== Metabolites in EDTA plasma from female participants in a human pediatric hospital cohort [1-261 of 785] ==

EDTA blood plasma was collected from female participants at a children's hospital biobank, who were generally healthy or had various pediatric diseases. The plasma was profiled by untargeted liquid chromatography–tandem mass spectrometry covering endogenous metabolites, lipids and xenobiotics. Compounds were identified against a library of authenticated standards. Signal intensity in this method depends on how well each compound ionizes as well as on its concentration.

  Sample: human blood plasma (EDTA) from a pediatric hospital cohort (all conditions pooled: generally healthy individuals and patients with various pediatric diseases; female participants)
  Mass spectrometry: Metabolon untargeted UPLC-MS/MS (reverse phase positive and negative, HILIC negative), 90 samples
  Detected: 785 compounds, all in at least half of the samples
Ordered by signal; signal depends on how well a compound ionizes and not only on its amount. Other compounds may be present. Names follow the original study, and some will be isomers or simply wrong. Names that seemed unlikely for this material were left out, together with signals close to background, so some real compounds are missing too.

Glutamine; Proline; Oleic acid or Vaccenic acid; Palmitic acid; Valine; PC 16:0_18:2; Leucine; Linoleic acid; Carnitine; PC 18:0_18:2; Phenylalanine; Betaine; Isoleucine; Stearic acid; Lactic acid; Creatine; Lysine; PC 16:0_18:1; SM 18:1;O2/24:1 or SM 18:2;O2/24:0; PC 16:0_20:4; Creatinine; Threonine; Alanine; Arginine; Glucose; PC 18:0_20:4; LPC 16:0.
SM 34:1;O2; Ornithine; Tryptophan; Cholesterol; Glutamic acid; Citric acid; SM 18:1;O2/22:0; CAR 2:0; Methionine; alpha-Tocopherol; Tyrosine; PC 18:0_18:1; LPC 18:2; Citrulline; Asparagine; PC 16:0_22:6; Choline; SM 42:3;O2; SM 18:1;O2/22:1 or SM 18:2;O2/22:0 or SM 16:1;O2/24:1; SM 18:1;O2/24:0; Threonic acid; Urea; LPC 18:0; Serine; Palmitoleic acid; Erythronic acid; SM 38:1;O2.
Myristic acid; PC 18:2_18:2; Phosphate; LPC 18:1; SM 18:1;O2/23:0; p-Cresol sulfate; Stachydrine; SM 41:2;O2; Taurine; SM 18:2;O2/16:0 or SM 18:1;O2/16:1; Glycine; Uric acid; SM 18:1;O2/18:0; FA 18:3; Hydroxyproline; Glycerophosphocholine; PC 18:0_22:6; Iminodiacetic acid; SM 18:1;O2/14:0 or SM 16:1;O2/16:0; N6-Methyllysine; 5-Aminovaleric acid betaine; 2-Aminobutyric acid; Glyceric acid; 2-Hydroxybutyric acid or 2-Hydroxyisobutyric acid; SM 39:1;O2; 1,5-Anhydroglucitol; Arachidonic acid.
PE P-18:0/20:4; gamma-Tocopherol or beta-Tocopherol; PC 18:2_20:4; PC 16:0_16:0; 2-Hydroxy-3-methylbutyric acid; Theobromine; PC P-16:0/18:2; Pyroglutamine; PE 18:0_20:4; PE 18:0_18:2; PC 16:0_16:1; LPC 20:4; SM 33:1;O2; SM 18:1;O2/18:1 or SM 18:2;O2/18:0; Deoxycarnitine; Lauric acid; SM 18:0;O2/16:0; Ketoleucine; Pipecolic acid; Trigonelline; N,N,N-Trimethyl-alanylproline betaine; gamma-Glu-Gln; Bilirubin; Histidine; Pentadecanoic acid; PI 18:0_20:4; 2-Oxoglutaric acid.
Homoarginine; N6,N6-Dimethyllysine; PC P-16:0/20:4; Cystine; 3-Methyl-2-oxovaleric acid; Sulfate; Pyroglutamic acid; Aconitic acid; DG 18:1_18:2; Dimethylglycine; Heptadecanoic acid; SM 38:2;O2; Phenol sulfate; N6,N6,N6-Trimethyllysine; CAR 3:0; Dehydroepiandrosterone sulfate; PE P-18:0/18:2; SM 35:1;O2; Pyruvic acid; Aspartic acid; 2,3-Dihydroxybutyric acid; Docosahexaenoic acid; Caffeine; PE P-16:0/20:4; PC 16:0_18:0; Hypaphorine; FA 20:1.
Pro-Hyp; SM 18:2;O2/24:2; Thioproline; FA 20:3; PC P-16:0/18:1; Indoxyl sulfate; PC 18:1_22:6; 3-Hydroxybutyric acid; Androstenediol disulfate; N,N-Dimethylalanine; Hippuric acid; Kynurenine; FA 20:2; 2-Piperidone; CAR 4:0; SM 37:1;O2; Sarcosine; PC P-16:0/16:0; Gluconic acid; LPC 16:1; 2-Hydroxypalmitic acid; Hypoxanthine; FA 17:1; Malic acid; N-Methylproline; Ribonic acid; LPE 18:2.
Capric acid; Trimethylamine N-oxide; PE 16:0_20:4; Phenylacetylglutamine; Arachidic acid; CAR 18:1; Pregnenediol disulfate; Uridine; LacCer 18:1;O2/16:0; SM 40:3;O2; Fructoselysine; Ribulonic acid or Xylulonic acid or Lyxonic acid; FA 22:5; HexCer 18:1;O2/24:1; PE 18:0_18:1; SM 36:0;O2; Androsterone sulfate; PE 16:0_18:2; 3-Hydroxyisobutyric acid; PI 18:0_18:2; HexCer 18:1;O2/16:0; Arabonic acid or Xylonic acid; PC 14:0_16:0; FA 22:4; SM 18:2;O2/23:1; Carotene diol; PC 14:0_20:4.
Retinol; N-Acetylalanine; CAR 18:2; N-Acetylserine; DG 18:1_18:1; PE 16:0_18:1; beta-Alanine; Oxalic acid; CAR 10:1; CAR 10:0; CAR 16:0; Methionine sulfoxide; PE 18:1_18:2; Ethylmalonic acid; Cer 18:1;O2/16:0; N1-Methyl-2-pyridone-5-carboxamide; 3-Aminoisobutyric acid; 3-Methyl-2-oxobutanoic acid; SM 39:2;O2; LPE 18:0; Xanthine; SM 18:0;O2/22:0; LPE 20:4; Quinic acid; Cer 42:3;O2; DG 18:1_20:4; Cysteine.
PE 18:1_20:4; DG 16:0_18:2; Gulonic acid; Octadecenedioic acid; Mannonic acid; DG 18:2_20:4; LPE 18:1; Allantoin; Catechol sulfate; 4-Hydroxyphenyllactic acid; Piperine; MG 18:2; CAR 5:0; gamma-Glu-Gly; Fructose; SM 43:1;O2; FA 19:1; S-Methylcysteine sulfoxide; SM 38:0;O2; SM 18:2;O2/18:1; PE P-16:0/18:1; Caprylic acid; 4-Methylcatechol sulfate; Phosphoethanolamine; PE P-18:0/18:1; 2-Hydroxystearic acid; CAR 8:0.
Pseudouridine; MG 18:1; Phosphocholine; PC 18:2_18:3; Mannitol or Sorbitol; LPE 16:0; Indolelactic acid; FA 12:1; Homostachydrine; AMP; Cer 38:1;O2; Cer 18:2;O2/22:0; SM 32:2;O2; PE P-16:0/18:2; N-Acetylisoputreanine; myo-Inositol; Glycocholic acid; DG 18:2_18:2.

Free amino acids, led by glutamine and proline, rank at the top alongside long-chain fatty acids, phosphatidylcholines and sphingomyelins, which is typical of plasma. Diet- and microbiome-derived compounds such as p-cresol sulfate, stachydrine and theobromine also appear among the more intense signals. The cohort mixes generally healthy individuals with patients of many diagnoses and ages, so the profile is an average over a heterogeneous group.